**Negative-mode lipid changes in biofilm-infected diabetic mouse skin wounds treated with a rhein hydrogel**

Biofilm-infected skin wounds on diabetic C57BL/6J mice were treated either with a hydrogel carrying rhein or with a urea ointment as vehicle, and wound tissue lipids were measured by targeted mass spectrometry in negative ion mode. Rhein is an anthraquinone from rhubarb with antibacterial activity; the study proposes that it binds and upregulates the LDL receptor in vascular endothelial cells, increasing LDL uptake and the release of free fatty acids such as eicosapentaenoic acid. The treated and control wounds differ in formulation base as well as in the drug.

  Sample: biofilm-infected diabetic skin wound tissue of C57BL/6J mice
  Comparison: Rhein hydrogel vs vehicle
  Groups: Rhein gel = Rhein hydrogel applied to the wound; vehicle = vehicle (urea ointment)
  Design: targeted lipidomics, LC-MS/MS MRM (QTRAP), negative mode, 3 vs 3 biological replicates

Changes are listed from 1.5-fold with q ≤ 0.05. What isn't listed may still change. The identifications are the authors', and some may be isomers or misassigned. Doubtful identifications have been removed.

Of 189 compounds tested, 41 were higher and 16 lower in “Rhein gel” than in “vehicle”.

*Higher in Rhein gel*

| compound | fold | same direction in |
| --- | --- | --- |
| LPI 18:1 | 4.1× | 3/3 |
| PI 16:0_16:0 | 3.4× | 3/3 |
| LPI 16:0 | 3.4× | 3/3 |
| PC 16:1_16:1 | 3.1× | 3/3 |
| PS 18:1_18:1 | 2.9× | 3/3 |
| PI 18:1_18:1 | 2.5× | 3/3 |
| PS 16:0_18:1 | 2.5× | 3/3 |
| PE 16:1_18:1 | 2.5× | 3/3 |
| FA 18:3 | 2.4× | 3/3 |
| LPI 18:0 | 2.2× | 3/3 |
| PI 18:1_20:4 | 2.2× | 3/3 |
| PI 16:0_18:1 | 2.2× | 3/3 |
| FA 20:5 | 2.1× | 3/3 |
| LPS 18:1 | 2.1× | 3/3 |
| PE 16:1_20:4 | 2.1× | 3/3 |
| PS 18:0_18:1 | 2× | 3/3 |
| PC 16:1_22:6 | 2× | 3/3 |
| LPI 20:4 | 2× | 3/3 |
| PE 16:0_16:1 | 2× | 3/3 |
| PC 16:1_18:1 | 2× | 3/3 |
| PC 14:0_16:1 | 1.9× | 3/3 |
| PE 18:1_20:3 | 1.9× | 3/3 |
| PC 15:0_16:0 | 1.9× | 3/3 |
| PI 18:0_22:6 | 1.8× | 3/3 |
| PE 16:1_18:0 | 1.8× | 3/3 |
| PG 18:0_18:1 | 1.8× | 3/3 |
| PE 18:0_18:3 | 1.8× | 3/3 |
| PE 16:0_18:0 | 1.8× | 3/3 |
| LPS 18:0 | 1.7× | 3/3 |
| PC 18:2_18:3 | 1.7× | 3/3 |
| PC 18:1_20:1 | 1.7× | 3/3 |
| PE 16:0_18:3 | 1.7× | 3/3 |
| FA 20:4 | 1.6× | 3/3 |
| PS 18:1_18:2 | 1.6× | 3/3 |
| PC 16:0_16:1 | 1.6× | 3/3 |
| LPS 22:6 | 1.6× | 3/3 |
| PG 18:1_18:1 | 1.5× | 3/3 |
| PE 16:1_18:2 | 1.5× | 3/3 |
| LPG 18:0 | 1.5× | 3/3 |
| PE O-20:1_22:5 | 1.5× | 3/3 |
| PI 18:1_18:2 | 1.5× | 3/3 |

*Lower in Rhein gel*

| molecule | fold | same direction in |
| --- | --- | --- |
| Taurochenodeoxycholic acid | 3.8× | 3/3 |
| PG 18:1_20:4 | 2.4× | 3/3 |
| 12-HETE | 2.3× | 3/3 |
| PA 18:0_22:4 | 2.3× | 3/3 |
| PE O-16:0_22:4 | 2.2× | 3/3 |
| 14-HDHA | 2.2× | 3/3 |
| PE 18:0_22:4 | 2.2× | 3/3 |
| LPG 18:2 | 2× | 3/3 |
| 15-HETE | 1.9× | 3/3 |
| PE O-16:0_20:4 | 1.9× | 3/3 |
| PC 16:0_22:4 | 1.9× | 3/3 |
| PS 16:0_18:2 | 1.9× | 3/3 |
| PC 18:0_22:4 | 1.8× | 3/3 |
| PE O-18:1_22:4 | 1.8× | 3/3 |
| PG 18:1_22:6 | 1.7× | 3/3 |
| PE 16:0_22:4 | 1.6× | 3/3 |

Phosphatidylinositols and lysophosphatidylinositols are prominent among the species that rise with rhein, and free eicosapentaenoic acid (FA 20:5) and α-linolenic acid (FA 18:3) are roughly doubled. Several phospholipids carrying the 22:4 chain fall, as do the lipoxygenase products 12-HETE, 15-HETE and 14-HDHA. Because the control was a urea ointment instead of a drug-free hydrogel, part of the difference may reflect the gel base, and a change in wound healing state could shift cell composition.